**Escherichia coli BW25113 metabolites during growth on galactose compared with glucose**

Escherichia coli K-12 strain BW25113 was grown in M9 minimal medium with galactose or glucose as the sole carbon source and sampled in exponential phase. Galactose is taken up without phosphorylation and converted to glucose 6-phosphate through the Leloir pathway, and it supports much slower growth than glucose. Metabolites were measured by targeted LC-MS/MS with a 13C-labelled E. coli extract as internal standard.

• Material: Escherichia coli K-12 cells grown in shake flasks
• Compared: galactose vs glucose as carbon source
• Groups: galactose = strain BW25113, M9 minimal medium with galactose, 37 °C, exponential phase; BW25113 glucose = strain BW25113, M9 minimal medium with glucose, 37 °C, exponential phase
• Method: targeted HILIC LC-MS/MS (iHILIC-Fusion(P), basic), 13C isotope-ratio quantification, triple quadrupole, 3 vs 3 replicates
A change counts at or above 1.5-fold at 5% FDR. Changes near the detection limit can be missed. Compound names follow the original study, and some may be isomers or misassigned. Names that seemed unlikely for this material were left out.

Of 74 compounds compared, 9 were higher and 5 lower in “galactose” than in “BW25113 glucose”.

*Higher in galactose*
compound	fold	same direction in
N-Acetylglucosamine phosphate	19x	3/3
Pantothenic acid	12x	3/3
Ketoleucine	1.9x	3/3
dTDP	1.9x	3/3
Histidinol	1.8x	3/3
Pyridoxamine	1.7x	3/3
SAICAR	1.7x	3/3
Riboflavin	1.7x	3/3
2,3-Dihydroxy-3-methylvaleric acid	1.5x	3/3

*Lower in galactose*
molecule	fold	same direction in
Isopentenyl pyrophosphate or Dimethylallyl pyrophosphate	3x	3/3
Tryptophan	2.3x	3/3
Glycine	1.8x	3/3
Deoxyribose phosphate	1.8x	3/3
7,8-Dihydropteroic acid	1.7x	3/3

N-acetylglucosamine phosphate, an amino-sugar intermediate for cell-wall synthesis, and pantothenate show the largest rises. Isoprenoid precursors (isopentenyl or dimethylallyl pyrophosphate) and tryptophan are lower.